## Negative-mode LC-MS metabolites in soybean rhizosphere soil inoculated with Nigrospora oryzae

This sample is soil brushed from the roots of flowering soybean plants grown with the fungus Nigrospora oryzae. The study examines how fungal partners, including arbuscular mycorrhizal fungi, alter rhizosphere microbes and their metabolism. Extracts were analysed by reverse-phase liquid chromatography–mass spectrometry in negative ion mode.

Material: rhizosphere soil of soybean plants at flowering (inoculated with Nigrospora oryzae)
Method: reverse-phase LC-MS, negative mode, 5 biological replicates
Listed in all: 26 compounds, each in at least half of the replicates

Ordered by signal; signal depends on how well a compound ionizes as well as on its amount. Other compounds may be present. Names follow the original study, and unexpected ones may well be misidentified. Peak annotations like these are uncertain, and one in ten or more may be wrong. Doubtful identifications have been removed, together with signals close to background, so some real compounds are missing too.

Glycerophosphocholine; 12,13-DiHOME; Ribose; Glycerophosphoinositol; Uridine; Azelaic acid; Gluconic acid; Glycerophosphoglycerol; Adenosine; Salicylic acid.
3-Hydroxybutyric acid; Glutamic acid; Adenine; Succinic acid; Pantothenic acid; Glutaric acid; Tyrosine; Palmitoleic acid; Inosine; Deoxyuridine.
Tryptophan; Phenylalanine; Xanthine; Allantoin; Malonic acid; Fumaric acid.

Glycerophosphocholine, glycerophosphoinositol and glycerophosphoglycerol rank near the top; these are water-soluble products of phospholipid breakdown. The oxylipin 12,13-DiHOME and azelaic acid, both derived from oxidized linoleic or oleic acid, are also prominent. Nucleosides such as uridine and adenosine point to turnover of nucleic acids in the soil.